== Small molecules in the intestinal contents of farmed mandarin fish (Siniperca chuatsi), positive-ion mode ==

Farmed mandarin fish, a freshwater carnivorous fish, were raised on different diets at more than one location, and their intestinal contents were collected. The contents were analysed by untargeted reverse-phase liquid chromatography–mass spectrometry in positive-ion mode. Gut contents combine digesting feed, host secretions including bile, and microbial products. This page pools all fish across diets and locations.

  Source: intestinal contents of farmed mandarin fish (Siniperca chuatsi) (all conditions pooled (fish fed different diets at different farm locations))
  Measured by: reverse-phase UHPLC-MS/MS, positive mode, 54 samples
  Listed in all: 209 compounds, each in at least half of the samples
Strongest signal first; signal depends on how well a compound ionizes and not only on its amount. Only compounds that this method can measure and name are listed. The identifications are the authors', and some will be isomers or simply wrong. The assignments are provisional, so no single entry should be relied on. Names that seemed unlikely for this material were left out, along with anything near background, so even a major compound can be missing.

  LPC 16:0
  Leucine
  LPC 18:1
  Taurochenodeoxycholic acid
  Pro-Hyp
  LPC 22:6
  LPC 18:0
  Tyrosine
  LPC 18:2
  Leu-Pro
  Tryptophan
  Proline
  LPC 20:5
  LPC 16:1
  Valine
  N6,N6,N6-Trimethyllysine
  LPC 20:4
  LPC 14:0
  Carnitine
  Glutamic acid
  LPC 22:5
  Creatinine
  Pro-Gly
  Guanine
  Val-Leu
  Pro-Leu
  Gly-Pro
  Asp-Leu
  Phe-Pro
  Deoxyadenosine
  Methionine
  CAR 2:0
  Asp-Ile
  Ser-Leu
  Sphingosine
  Gly-Val
  Leu-Asp
  Gly-Ile
  Glu-Gly
  Lysine
  Glu-Ile
  Threonine
  Deoxycarnitine
  Gln-Glu
  Methionine sulfoxide
  Histamine
  Thr-Pro
  Val-Val
  CAR 4:0
  Leu-Val
  Pipecolic acid
  Thr-Glu
  Val-Pro
  CAR 18:1
  Trp-Pro
  Phe-Leu
  Asp-Val
  CAR 16:0
  Ala-Pro
  2-Methylbutyrylcarnitine
  Glu-Leu
  Ser-Ile
  Pro-Phe
  Asn-Glu
  Ser-Val
  Cystine
  Ala-Val
  Phe-Gly
  Asn-Leu
  CAR 18:2
  LPE 16:0
  Ser-Glu
  Ile-Ala
  Citrulline
  N-Acetylhistidine
  Arg-Asp
  Thr-Val
  Gln-Val
  Asn-Ile
  Gln-Asp
  CAR 6:0
  PC 34:1
  Asn-Val
  Glu-Glu
  LPE 22:6
  Lys-Leu
  Phe-Asp
  Val-Thr
  N-Acetylgalactosamine
  Tyr-Leu
  Leu-Thr
  Asparagine
  Riboflavin
  Met-Pro
  Gly-Tyr
  Leu-Gly
  Asp-Met
  CAR 14:0
  Tyr-Val
  Stearoyl ethanolamide
  LPE 18:1
  Cadaverine
  Lys-Gly
  LPE 18:0
  Agmatine
  Gly-Met
  Pyridoxal
  Arg-Pro
  Glu-Asp
  Trp-Glu
  N2,N2-Dimethylguanosine
  Leu-Trp
  Glutarylcarnitine
  CAR 3:0
  Ile-Tyr
  Asn-Ala
  Leu-Met
  Phe-Thr
  Asn-Phe
  Asn-Thr
  Thymine
  N-Acetyltryptophan
  Phe-Val
  Asp-His
  Trp-Leu
  Ser-Thr
  Phe-Phe
  Nicotinic acid
  Phe-Ile
  Thr-Thr
  Gly-Trp
  Thr-Tyr
  Gln-Ile
  Asp-Asn
  CAR 8:0
  N2-Acetyllysine
  N-Acetylneuraminic acid
  N6-Acetyllysine
  Uracil
  Leu-Phe
  Asp-Ser
  Lys-Asp
  Gln-Phe
  Chenodeoxycholic acid
  Asp-Trp
  CAR 10:0
  Gly-Arg
  N-Acetylphenylalanine
  Kynurenine
  Thr-Trp
  Met-Trp
  Val-Lys
  Ala-Trp
  Tyr-Phe
  Ornithine
  Spermidine
  Arg-Leu
  Ser-Trp
  Tyramine
  CAR 20:4
  Cytosine
  Glycine
  Glu-Trp
  Cyclo(Leu-Pro)
  5-Hydroxylysine
  Pro-Arg
  Ala-Gln
  4-Guanidinobutanoic acid
  Met-Phe
  Thr-Gln
  Tyr-Trp
  N-Acetylmethionine
  Glu-Arg
  Nicotinamide
  Cystathionine
  Urocanic acid
  1-Methylhistamine
  Kynurenic acid
  Tyr-Met
  Trp-Val
  Lys-Ser
  Indole-3-carboxaldehyde
  Trp-Ile
  Deoxycytidine
  6''-O-Acetyldaidzin
  N-Acetylarginine
  Trp-Met
  Putrescine
  Ala-Ala
  Gln-Tyr
  Trp-Phe
  5'-Methylthioadenosine
  Gln-Met
  Cyclo(Phe-Pro)
  Lys-Ala
  Val-His
  MG 16:0
  Indoleacrylic acid
  Pyridoxine
  Saccharopine
  Trp-Asp
  Ala-Tyr
  Trp-Tyr
  Phenethylamine
  Lys-Thr
  Spermine
  Serotonin
  Tryptamine
  N-Acetylcadaverine

Lysophosphatidylcholines dominate the top of the list, led by LPC 16:0. Also prominent are the taurine-conjugated bile acid taurochenodeoxycholic acid, free amino acids, and many dipeptides, including the collagen-derived Pro-Hyp, together with a series of acylcarnitines. The pooled fish received different diets, so feed-derived compounds may come mainly from some of them.